# Young mouse kidney lipids 45 days after ischaemia-reperfusion injury versus uninjured, negative-ion LC-MS/MS

In 8-week-old male C57BL/6J mice, one renal pedicle was clamped for 45 minutes and the kidney was collected 45 days later. These kidneys were compared with kidneys from unoperated mice of the same age. Young kidneys largely recover from this injury without forming tertiary lymphoid tissues. Lipids were measured by reverse-phase LC-MS/MS in negative ion mode.

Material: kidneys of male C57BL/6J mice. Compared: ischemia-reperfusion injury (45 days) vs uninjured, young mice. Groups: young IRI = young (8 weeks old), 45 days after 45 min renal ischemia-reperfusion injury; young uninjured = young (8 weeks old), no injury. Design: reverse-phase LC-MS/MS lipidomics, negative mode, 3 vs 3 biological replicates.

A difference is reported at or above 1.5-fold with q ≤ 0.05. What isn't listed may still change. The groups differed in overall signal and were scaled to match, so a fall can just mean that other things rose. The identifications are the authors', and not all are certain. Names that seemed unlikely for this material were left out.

Of 207 compounds tested, 17 were higher and 17 lower in “young IRI” than in “young uninjured”.

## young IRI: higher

| compound | fold | consistent replicates |
| --- | --- | --- |
| HexCer 18:1;O2/18:0 | 5.1× | 3/3 |
| BMP 38:6 or PG 18:2_20:4 | 2.8× | 3/3 |
| BMP 38:5 or PG 18:1_20:4 | 2.7× | 3/3 |
| PE O-16:1/22:4 | 2.5× | 3/3 |
| HexCer 18:1;O2/20:0 | 2.3× | 3/3 |
| PS 18:0_22:4 | 2.2× | 3/3 |
| PE 18:0_22:4 | 2.2× | 3/3 |
| BMP 42:10 or PG 20:4_22:6 | 2× | 3/3 |
| PE O-18:1/22:4 | 1.9× | 3/3 |
| PC O-16:1/16:0 | 1.8× | 3/3 |
| SM 18:1;O2/18:0 | 1.8× | 3/3 |
| PI 18:0_22:4 | 1.8× | 3/3 |
| Behenic acid | 1.8× | 3/3 |
| PC 18:0_22:4 | 1.7× | 3/3 |
| Lignoceric acid | 1.7× | 3/3 |
| BMP 36:4 or PG 18:2_18:2 | 1.6× | 3/3 |
| BMP 36:3 or PG 18:1_18:2 | 1.6× | 3/3 |

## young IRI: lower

| name | fold | consistent replicates |
| --- | --- | --- |
| PE 18:0_20:5 | 2× | 3/3 |
| PS 16:0_22:6 | 1.9× | 3/3 |
| PG 16:0_18:2 | 1.9× | 3/3 |
| PE 16:0_20:5 | 1.8× | 3/3 |
| PG 16:0_16:1 | 1.8× | 3/3 |
| PS 38:7 | 1.8× | 3/3 |
| PG 16:0_22:6 | 1.7× | 3/3 |
| PI 16:0_22:6 | 1.7× | 3/3 |
| PE O-16:1/20:5 | 1.7× | 3/3 |
| PS 16:0_18:2 | 1.6× | 3/3 |
| PC O-18:0/22:6 | 1.6× | 3/3 |
| PG 16:0_16:0 | 1.6× | 3/3 |
| PG 16:0_18:1 | 1.6× | 3/3 |
| PC O-18:1/22:6 | 1.6× | 3/3 |
| FA 22:6 | 1.6× | 3/3 |
| PE O-18:2/22:6 | 1.5× | 3/3 |
| PS 18:1_22:6 | 1.5× | 3/3 |

Several lipid classes shift together after injury. Hexosylceramides, species esterified with 22:4 (adrenic acid) and several BMP/PG species rise, while most phospholipids carrying 20:5 or 22:6 and a group of phosphatidylglycerols fall. The injured kidney also changes in cellular make-up after injury, so some of these shifts may reflect altered tissue composition.